# Metformin versus untreated human UVW glioblastoma cells: negative-mode metabolites

Human UVW glioblastoma cells expressing a noradrenaline transporter transgene were given 1 mM metformin for 24 h or left untreated. Metformin is an antidiabetic biguanide that inhibits complex I of the mitochondrial respiratory chain. Polar metabolites were measured by HILIC LC-MS in negative ion mode.

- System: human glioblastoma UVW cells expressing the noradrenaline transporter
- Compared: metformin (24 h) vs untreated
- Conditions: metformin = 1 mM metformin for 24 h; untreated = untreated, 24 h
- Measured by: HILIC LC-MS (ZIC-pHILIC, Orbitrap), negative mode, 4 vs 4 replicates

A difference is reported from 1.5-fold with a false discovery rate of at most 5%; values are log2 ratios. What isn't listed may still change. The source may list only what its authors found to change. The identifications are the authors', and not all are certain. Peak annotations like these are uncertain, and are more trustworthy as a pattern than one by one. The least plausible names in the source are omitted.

Of 8 compounds tested, none was higher and 2 lower in “metformin” than in “untreated”.

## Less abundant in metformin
{"Name": "Malic acid", "Log2 ratio": -1.6, "Same direction in": "4/4"}
{"Name": "Citric acid", "Log2 ratio": -1.1, "Same direction in": "4/4"}

Malate and citrate, both TCA-cycle intermediates, decrease.